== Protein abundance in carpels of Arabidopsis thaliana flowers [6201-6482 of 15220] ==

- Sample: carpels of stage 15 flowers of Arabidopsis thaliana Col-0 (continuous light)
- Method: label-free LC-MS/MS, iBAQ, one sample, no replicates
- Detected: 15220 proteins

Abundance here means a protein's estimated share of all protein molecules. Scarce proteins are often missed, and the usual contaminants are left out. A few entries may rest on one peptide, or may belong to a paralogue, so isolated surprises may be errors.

gene,protein_id,description,share (ppm)
At5g37590,AT5G37590,Tetratricopeptide repeat (TPR)-like superfamily protein,14
PME64,Q8L7Q7,Probable pectinesterase/pectinesterase inhibitor 64,14
HSP70-4,Q9LHA8,Heat shock 70 kDa protein 4,14
ATTI1,Q42328,Defensin-like protein 195,14
At1g56420,AT1G56420,(thale cress) hypothetical protein,14
GRIK1,Q93V58,Serine/threonine-protein kinase GRIK1,14
At5g41870,AT5G41870,At5g41870,14
BXL2,Q94KD8,Probable beta-D-xylosidase 2,14
BZIP29,Q8H1F0,bZIP transcription factor 29,14
RH13,Q93Y39,DEAD-box ATP-dependent RNA helicase 13,14
CKL11,Q39050,Casein kinase 1-like protein 11,14
TFB4,Q8LF41,General transcription and DNA repair factor IIH subunit TFB4,14
CM2,Q9S7H4,Chorismate mutase 2,14
PES2,Q9LW26,"Phytyl ester synthase 2, chloroplastic",14
At2g23370,AT2G23370,Cyclin delta-3,14
DELTA-ADR,Q9C744,AP-3 complex subunit delta,14
At1g64450,AT1G64450,At1g64450,14
At2g46000,AT2G46000,At2g46000,14
KCS9,Q9SIX1,3-ketoacyl-CoA synthase 9,14
ANNAT8,Q94CK4,Annexin D8,14
HIPP34,Q0WV37,Heavy metal-associated isoprenylated plant protein 34,14
CPK9,Q38868,Calcium-dependent protein kinase 9,14
At5g58020,AT5G58020,(thale cress) hypothetical protein,14
At3g05850,AT3G05850,(thale cress) hypothetical protein,14
FPGS2,F4J2K2,Folylpolyglutamate synthase,14
At5g60000,AT5G60000,Transmembrane protein,14
APS3,O23324,"ATP-sulfurylase 3, chloroplastic",14
EXPA24,Q9FL76,Expansin-A24,13
At1g08220,AT1G08220,AT1G08220-like protein,13
ALG11,Q9XEE9,"GDP-Man:Man(3)GlcNAc(2)-PP-Dol alpha-1,2-mannosyltransferase",13
COQ5,Q9LVC8,"2-methoxy-6-polyprenyl-1,4-benzoquinol methylase, mitochondrial",13
At5g06770,Q9FG30,Zinc finger CCCH domain-containing protein 52,13
At5g24760,Q8LEB2,Alcohol dehydrogenase-like 6,13
TSO2,Q9LSD0,Ribonucleoside-diphosphate reductase small chain C,13
HGO,Q9ZRA2,"Homogentisate 1,2-dioxygenase",13
At1g62850,AT1G62850,Class I peptide chain release factor,13
At4g01990,Q93WC5,"Pentatricopeptide repeat-containing protein At4g01990, mitochondrial",13
TOM20-4,P82805,Mitochondrial import receptor subunit TOM20-4,13
M3KE1,Q9LJD8,MAP3K epsilon protein kinase 1,13
At1g26795,AT1G26795,S-protein homolog,13
PRS2,Q42583,"Ribose-phosphate pyrophosphokinase 2, chloroplastic",13
At3g53390,AT3G53390,Transducin/WD40 repeat-like superfamily protein,13
NRPE7,A6QRA1,DNA-directed RNA polymerase V subunit 7,13
COR15B,Q9SIN5,"Protein COLD-REGULATED 15B, chloroplastic",13
At1g47970,AT1G47970,At1g47970,13
SRF3,Q6R2K3,Protein STRUBBELIG-RECEPTOR FAMILY 3,13
LSH6,Q9LMK2,Protein LIGHT-DEPENDENT SHORT HYPOCOTYLS 6,13
PUX13,Q9C5G7,Plant UBX domain-containing protein 13,13
FIGL1,F4JEX5,ATPase family AAA domain-containing protein FIGL1,13
VPS34,P42339,Phosphatidylinositol 3-kinase VPS34,13
B3GALT14,Q8L7M1,"Probable beta-1,3-galactosyltransferase 14",13
ESP3,Q8VY00,Pre-mRNA-splicing factor ATP-dependent RNA helicase DEAH1,13
BIR2,Q9LSI9,Inactive LRR receptor-like serine/threonine-protein kinase BIR2,13
NAC019,Q9C932,NAC domain-containing protein 19,13
NUP35,O04326,Nuclear pore complex protein NUP35,13
HIPP07,Q9C5D3,Heavy metal-associated isoprenylated plant protein 7,13
TRM11,AT3G26410,,13
At1g30440,Q9S9Q9,BTB/POZ domain-containing protein At1g30440,13
At2g39630,AT2G39630,Nucleotide-diphospho-sugar transferases superfamily protein,13
ELC,Q9LHG8,Protein ELC,13
DUF3,Q9FZD9,DUF724 domain-containing protein 3,13
At5g48380,Q9ASS4,Probably inactive leucine-rich repeat receptor-like protein kinase At5g48380,13
PIFI,Q9LVZ5,"Protein POST-ILLUMINATION CHLOROPHYLL FLUORESCENCE INCREASE, chloroplastic",13
At3g03010,AT3G03010,peptidyl-tRNA hydrolase,13
APUM5,Q9LJX4,Pumilio homolog 5,13
FLAP1,Q8RWI0,"FLUCTUATING-LIGHT-ACCLIMATION protein 1, chloroplastic",13
HEMA2,P49294,"Glutamyl-tRNA reductase 2, chloroplastic",13
At4g24160,O22975,1-acylglycerol-3-phosphate O-acyltransferase,13
EXPA11,Q9LNU3,Expansin-A11,13
ALB4,Q9FYL3,"ALBINO3-like protein 1, chloroplastic",13
At5g17760,Q9FN75,AAA-ATPase At5g17760,13
COL4,Q940T9,Zinc finger protein CONSTANS-LIKE 4,13
LCR25,P82739,Defensin-like protein 159,13
At3g07670,AT3G07670,Rubisco methyltransferase family protein,13
PNSB1,Q9S9N6,"Photosynthetic NDH subunit of subcomplex B 1, chloroplastic",13
POB1,Q9FPW6,BTB/POZ domain-containing protein POB1,13
CYP21-3,Q94A16,"Peptidyl-prolyl cis-trans isomerase CYP21-3, mitochondrial",13
At5g07600,AT5G07600,Pollen coat oleosin-glycine rich protein,13
RABG3D,Q9C820,Ras-related protein RABG3d,13
At5g56730,Q9FJT9,Zinc protease PQQL-like,13
AT4G12290,AT4G12290,,13
At5g23390,AT5G23390,AT5g23390/T32G24_2,13
At5g10830,AT5G10830,(thale cress) hypothetical protein,13
At3g61480,AT3G61480,"Quinoprotein amine dehydrogenase, beta chain-like RIC1-like guanyl-nucleotide exchange factor",13
At3g47940,AT3G47940,(thale cress) hypothetical protein,13
PERK14,O65530,Proline-rich receptor-like protein kinase PERK14,13
RLF,Q9LXD1,Cytochrome b5 domain-containing protein RLF,13
TPS11,Q9ZV48,"Probable alpha,alpha-trehalose-phosphate synthase [UDP-forming] 11",13
PP2A5,O04951,Serine/threonine-protein phosphatase PP2A-5 catalytic subunit,13
At1g22060,AT1G22060,Sporulation-specific protein,13
PHOX4,F4JTI1,Protein PHOX4,13
PER55,Q96509,Peroxidase 55,13
TUN,Q8L7M0,UDP-glycosyltransferase TURAN,13
UGT80B1,Q9XIG1,Sterol 3-beta-glucosyltransferase UGT80B1,13
BRIZ2,O80996,BRAP2 RING ZnF UBP domain-containing protein 2,13
GFAT1,Q9LIP9,Glutamine--fructose-6-phosphate aminotransferase [isomerizing] 1,13
AT1G65540,AT1G65540,,13
FIP2,Q9SE95,FH protein interacting protein FIP2,13
CPK28,Q9FKW4,Calcium-dependent protein kinase 28,13
At2g44870,AT2G44870,Expressed protein,13
ASF1A,Q9C9M6,Probable histone chaperone ASF1A,13
AMT2,Q9M6N7,Ammonium transporter 2,13
EB1C,Q9FGQ6,Microtubule-associated protein RP/EB family member 1C,13
ROH1A,Q9CAK4,Protein ROH1A,13
At2g44200,AT2G44200,At2g44200/F6E13.34,13
FUT12,Q9FX97,Putative fucosyltransferase-like protein,13
At1g60060,AT1G60060,(thale cress) hypothetical protein,13
At3g02320,Q9SRU7,tRNA (guanine(26)-N(2))-dimethyltransferase 2,13
SDE3,Q8GYD9,Probable RNA helicase SDE3,13
ARR1,Q940D0,Two-component response regulator ARR1,13
XI-E,F4HWY6,Myosin-11,13
STP13,Q94AZ2,Sugar transport protein 13,13
AT5G59840,AT5G59840,,13
IP5P15,Q84W55,Type II inositol polyphosphate 5-phosphatase 15,13
ROPGAP7,Q8RWQ4,Rho GTPase-activating protein 7,13
LHP1,Q946J8,Chromo domain-containing protein LHP1,13
At5g27820,AT5G27820,(thale cress) hypothetical protein,13
VTI11,Q9SEL6,Vesicle transport v-SNARE 11,13
At3g12640,AT3G12640,RNA binding (RRM/RBD/RNP motifs) family protein,13
MMS21,Q8GYH7,E3 SUMO-protein ligase MMS21,13
At1g60000,AT1G60000,AT1G60000 protein,13
SOT17,Q9FZ80,Cytosolic sulfotransferase 17,13
HINT4,Q84VV6,Bifunctional adenosine 5'-phosphosulfate phosphorylase/adenylylsulfatase HINT4,13
LCR11,P82726,Putative defensin-like protein 152,13
LAF3,A0A1I9LN01,Protein LONG AFTER FAR-RED 3,13
BRR2C,Q9FNQ1,DExH-box ATP-dependent RNA helicase DExH14,13
At3g23310,AT3G23310,non-specific serine/threonine protein kinase,13
At2g30710,AT2G30710,Expressed protein,13
OFUT31,Q7Y030,O-fucosyltransferase 31,13
At3g16190,Q93Z51,Probable inactive nicotinamidase At3g16190,13
ATG4A,Q8S929,Cysteine protease ATG4a,13
At5g48840,Q9FKB3,Pantoate--beta-alanine ligase,13
At5g58950,AT5G58950,At5g58950,13
UGE3,Q8LDN8,Bifunctional UDP-glucose 4-epimerase and UDP-xylose 4-epimerase 3,13
At2g19870,AT2G19870,"rRNA methyltransferase 1, mitochondrial",13
At5g65180,AT5G65180,AT5G65180 protein,13
ERL1,C0LGW6,LRR receptor-like serine/threonine-protein kinase ERL1,13
UPL1,Q8GY23,E3 ubiquitin-protein ligase UPL1,13
EMB2001,O81004,GTP-binding protein At2g22870,13
At2g20050/At2g20040,Q9SL76,Protein phosphatase 2C and cyclic nucleotide-binding/kinase domain-containing protein,13
At1g29220,AT1G29220,Transcriptional regulator family protein,13
At2g18850,AT2G18850,Uncharacterized protein At2g18850,13
SEC15A,Q9LXX6,Exocyst complex component SEC15A,13
CLPX1,Q9FK07,"CLP protease regulatory subunit CLPX1, mitochondrial",13
PUX7,Q94JZ8,Plant UBX domain-containing protein 7,13
IRX10L,Q940Q8,"Probable beta-1,4-xylosyltransferase IRX10L",13
At1g73610,Q9C9V0,GDSL esterase/lipase At1g73610,13
DEGP14,Q3E6S8,Putative protease Do-like 14,13
At3g14380,Q9LUL1,CASP-like protein 2A2,13
TCP14,Q93Z00,Transcription factor TCP14,13
At4g07950,AT4G07950,DNA-directed RNA polymerase subunit,13
At2g25720,AT2G25720,Uncharacterized protein,13
At5g51140,Q9LU60,RNA pseudouridine synthase 7,13
EB1B,Q9FJJ5,Microtubule-associated protein RP/EB family member 1B,13
PTB,Q9MAC5,Polypyrimidine tract-binding protein homolog 1,13
At1g53880,AT1G53880,Translation initiation factor eIF2B subunit alpha,13
At2g37680,AT2G37680,Glucose-induced degradation-like protein,13
PSRP6,Q9FKP0,Large ribosomal subunit protein cL38,13
At3g11620,AT3G11620,Alpha/beta-Hydrolases superfamily protein,13
NHD1,Q9LT68,Sodium/proton antiporter 1,13
AZG1,Q9SRK7,Adenine/guanine permease AZG1,13
At4g08940,AT4G08940,At4g08940,13
At1g71080,AT1G71080,(thale cress) hypothetical protein,13
PPD4,O49292,"PsbP domain-containing protein 4, chloroplastic",13
NRPE5C,Q9M1H8,DNA-directed RNA polymerase V subunit 5C,13
ATG16,Q6NNP0,Autophagy-related protein 16,13
SCY1,Q38885,"Preprotein translocase subunit SCY1, chloroplastic",13
DCP5-L,Q9FH77,Decapping 5-like protein,13
DJ1E,Q9ZV19,DJ-1 protein homolog E,13
ZYP1A,Q9LME2,Synaptonemal complex protein 1,13
At5g11640,AT5G11640,Thioredoxin superfamily protein,13
DDR4,F4IDY7,DDT domain-containing protein DDR4,13
At4g24880,AT4G24880,Snurportin-1,13
At3g27520,AT3G27520,Cryptic loci regulator,13
At1g05910,F4IAE9,ATPase family AAA domain-containing protein At1g05910,13
SPP3B,Q93XN8,Probable sucrose-phosphatase 3b,13
At1g29530,AT1G29530,At1g29530,13
GNAT9,Q8S8E7,GCN5-related N-acetyltransferase 9,13
PARP1,Q9ZP54,Poly [ADP-ribose] polymerase 1,13
At3g46630,AT3G46630,Uncharacterized protein,13
NBR1,Q9SB64,Protein NBR1 homolog,13
NPF2.10,Q944G5,Protein NRT1/ PTR FAMILY 2.10,13
LEA14,O03983,Probable desiccation-related protein LEA14,13
At3g50270,AT3G50270,HXXXD-type acyl-transferase family protein,13
SNX2B,B9DFS6,Sorting nexin 2B,13
TBL41,F4IWA8,Protein trichome birefringence-like 41,13
At3g21360,Q9LIG0,Clavaminate synthase-like protein At3g21360,13
GGAT2,Q9S7E9,Glutamate--glyoxylate aminotransferase 2,13
MEE23,O64743,Monolignol oxidoreductase AtBBE-like 15,13
At5g50380,AT5G50380,Exocyst subunit Exo70 family protein,13
MED14,Q9SR02,Mediator of RNA polymerase II transcription subunit 14,13
At5g67220,AT5G67220,tRNA-dihydrouridine(16/17) synthase [NAD(P)(+)],13
At5g18850,AT5G18850,Low-density receptor-like protein,13
At2g04690,AT2G04690,Pyridoxamine 5'-phosphate oxidase family protein,13
At1g44810,Q9LPF0,Probable transcription factor At1g44810,13
DCL,Q9C642,"Protein DCL homolog, chloroplastic",13
At3g52570,AT3G52570,AT3g52570/F22O6_50,13
KINUB,Q9LPC6,Kinesin-like protein KIN-UB,13
At3g20230,AT3G20230,Ribosomal L18p/L5e family protein,13
At1g11320,AT1G11320,GDSL esterase/lipase,13
PUB42,Q9CAA7,Putative U-box domain-containing protein 42,13
UGT84A2,Q9LVF0,UDP-glycosyltransferase 84A2,13
At1g11905,AT1G11905,Endoplasmic reticulum transmembrane protein,13
RTM2,Q9M670,Protein RESTRICTED TEV MOVEMENT 2,13
CHX19,Q9LUN4,Cation/H(+) antiporter 19,13
BIG1,F4JSZ5,Brefeldin A-inhibited guanine nucleotide-exchange protein 1,13
BGAL11,Q9SCV1,Beta-galactosidase 11,13
VPS24-1,Q9FFB3,Vacuolar protein sorting-associated protein 24 homolog 1,13
CIPK9,Q9MAM1,CBL-interacting serine/threonine-protein kinase 9,13
At5g44390,Q9FKU9,Berberine bridge enzyme-like 25,13
AT1G14130,AT1G14130,,13
At4g10110,AT4G10110,At4g10100,13
MLO8,O22757,MLO-like protein 8,13
At5g64500,Q9FLG8,Probable sphingolipid transporter spinster homolog 2,13
THE1,Q9LK35,Receptor-like protein kinase THESEUS 1,13
PEL1,Q9ZT87,Protein PELOTA 1,13
B'THETA,Q8LF36,Serine/threonine protein phosphatase 2A 57 kDa regulatory subunit B' theta isoform,13
PME32,Q9LXK7,Probable pectinesterase/pectinesterase inhibitor 32,13
At2g34357,AT2G34357,ARM repeat superfamily protein,13
At5g52580,AT5G52580,TBC1 domain family member 15,13
CSLD3,Q9M9M4,Cellulose synthase-like protein D3,13
LQY1,Q8GSJ6,"Protein disulfide-isomerase LQY1, chloroplastic",13
RAF20,Q9SAJ2,RAF-like serine/threonine-protein kinase 20,13
At1g56290,AT1G56290,CwfJ-like family protein,13
MED16,F4JGZ1,Mediator of RNA polymerase II transcription subunit 16,13
GH3.6,Q9LSQ4,Indole-3-acetic acid-amido synthetase GH3.6,13
BZR2,Q9LN63,Protein BRASSINAZOLE-RESISTANT 2,13
ARPC2A,Q8LGI3,Actin-related protein 2/3 complex subunit 2A,13
UGT75B1,Q9LR44,UDP-glycosyltransferase 75B1,13
At5g23110,AT5G23110,Uncharacterized protein At5g23110,13
MTN2,Q7XA67,5'-methylthioadenosine/S-adenosylhomocysteine nucleosidase,13
At5g48660,AT5G48660,Endoplasmic reticulum transmembrane protein,13
IQD30,Q501D2,Protein IQ-DOMAIN 30,13
JAR1,Q9SKE2,Jasmonoyl--L-amino acid synthetase JAR1,13
NDT2,Q8RWA5,"Nicotinamide adenine dinucleotide transporter 2, mitochondrial",13
UBC18,Q9FMM0,Probable ubiquitin-conjugating enzyme E2 18,13
At1g66520,AT1G66520,"Methionyl-tRNA formyltransferase, mitochondrial",13
EGC2,Q9ZV52,EG45-like domain containing protein 2,13
At5g58200,AT5G58200,Phosphoesterase,13
HXK3,Q9LPS1,Hexokinase-3,13
CRRSP38,Q9LRJ9,Cysteine-rich repeat secretory protein 38,13
LLG2,Q6NLF4,GPI-anchored protein LLG2,13
ALA3,Q9XIE6,Phospholipid-transporting ATPase 3,13
At4g27680,AT4G27680,26S proteasome regulatory particle chain RPT6-like protein,13
At1g51540,AT1G51540,At1g51540,13
At5g34905,AT5G34905,ECA1 gametogenesis family protein (DUF784),13
GLE1,Q0WPZ7,mRNA export factor GLE1,13
ASK10,Q39019,Shaggy-related protein kinase kappa,13
MIOX2,O82200,Inositol oxygenase 2,13
ACO4,Q06588,1-aminocyclopropane-1-carboxylate oxidase 4,13
At1g23950,Q9LR97,UPF0725 protein At1g23950,13
At1g60640,AT1G60640,Stress response protein,13
KIN7K,F4J8L3,"Kinesin-like protein KIN-7K, chloroplastic",13
NUDT9,Q8VYR2,Nudix hydrolase 9,13
At2g27385,AT2G27385,At2g27385,13
GEK1,Q9ZPQ3,D-aminoacyl-tRNA deacylase,13
At1g28540,AT1G28540,(thale cress) hypothetical protein,13
AHP3,Q9SAZ5,Histidine-containing phosphotransfer protein 3,12
At1g52320,AT1G52320,Kinesin-like protein,12
At4g31080,AT4G31080,Lunapark zinc ribbon domain-containing protein,12
XYLT,Q9LDH0,"Beta-1,2-xylosyltransferase",12
GULLO3,Q9LYD8,L-gulonolactone oxidase 3,12
TCP10,O82277,Transcription factor TCP10,12
MTB,Q94AI4,N6-adenosine-methyltransferase non-catalytic subunit MTB,12
At3g11230,Q9C777,Protein yippee-like At3g11230,12
PUMP2,Q9ZWG1,Mitochondrial uncoupling protein 2,12
At1g02890,AT1G02890,AAA+ ATPase domain-containing protein,12
At4g19610,AT4G19610,Nucleotide/nucleic acid binding protein,12
At1g14170,AT1G14170,F7A19.25 protein,12
At1g66510,AT1G66510,AAR2 protein family,12
AT1G03830,AT1G03830,,12
CCZ1B,C0Z274,Vacuolar fusion protein CCZ1 homolog B,12
At1g09900,Q3EDF8,Pentatricopeptide repeat-containing protein At1g09900,12
At3g23530,AT3G23530,AT3g23510/MEE5_5,12
At2g39440,AT2G39440,Ribonuclease H2 subunit C-like protein,12
At5g28220,AT5G28220,ER membrane protein complex subunit 2,12
FLZ5,Q8VY80,FCS-Like Zinc finger 5,12
UGT84A1,Q5XF20,UDP-glycosyltransferase 84A1,12
At1g75140,Q9FRK5,Uncharacterized membrane protein At1g75140,12
CIP7,O80386,COP1-interacting protein 7,12
FTRA1,Q9FHL4,"Ferredoxin-thioredoxin reductase subunit A1, chloroplastic",12
LCKB2,O82359,"Sphingoid long-chain bases kinase 2, mitochondrial",12